Title: Zeaxanthin

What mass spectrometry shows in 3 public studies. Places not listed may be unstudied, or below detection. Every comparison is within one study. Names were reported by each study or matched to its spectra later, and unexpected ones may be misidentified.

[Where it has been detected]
- berry (Vitis vinifera) [2 studies]
- cultured cells (Raphidocelis subcapitata) [1 study]

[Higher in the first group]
- berries of field-grown Vitis vinifera cv. Tocai Friulano grapevines | water deficit vs irrigated control, at harvest (93 days after anthesis) | 1.6-fold (n=4)
- whole berries of field-grown Vitis vinifera cv. Merlot | water deficit vs well-watered, E-L stage 37 | 1.5-fold (n=8)
- cultured cells of the green microalga Raphidocelis subcapitata | sertraline 4900 µg/L (24 h) vs DMSO solvent control | 2.5-fold (n=4)

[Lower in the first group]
- whole berries of field-grown Vitis vinifera cv. Merlot | harvest (E-L 38) vs early green berry (E-L 31), well-watered | 2.6-fold (n=8)